## Serum lipids in stage II clear cell renal cell carcinoma compared with healthy controls (Homo sapiens)

This comparison uses pre-operative serum from untreated patients with stage II clear cell renal cell carcinoma and serum from healthy individuals, analysed by untargeted reverse-phase LC–MS lipid profiling in negative ion mode. Stage II tumours are confined to the kidney but larger than 7 cm. Lysophosphatidylcholines are produced mainly by phospholipase and LCAT activity and circulate bound to albumin and lipoproteins.

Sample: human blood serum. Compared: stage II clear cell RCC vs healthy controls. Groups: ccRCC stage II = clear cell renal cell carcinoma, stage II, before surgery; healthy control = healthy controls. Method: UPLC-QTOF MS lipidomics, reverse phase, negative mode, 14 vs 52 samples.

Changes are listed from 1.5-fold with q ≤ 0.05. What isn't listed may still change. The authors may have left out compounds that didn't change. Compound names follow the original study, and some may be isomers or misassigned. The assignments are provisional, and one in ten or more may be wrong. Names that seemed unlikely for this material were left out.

Of 11 compounds tested, none was higher and 2 lower in “ccRCC stage II” than in “healthy control”.

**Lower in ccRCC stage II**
Lauric acid; 1.6x, 12/14 agree
LPC 16:0; 1.6x, 14/14 agree

Two serum lipids are lower in patients: the medium-chain fatty acid lauric acid and the lysophospholipid LPC 16:0, each by about 1.6-fold. Reduced circulating lysophosphatidylcholines have been reported in several cancers, so this decrease is not necessarily specific to kidney tumours.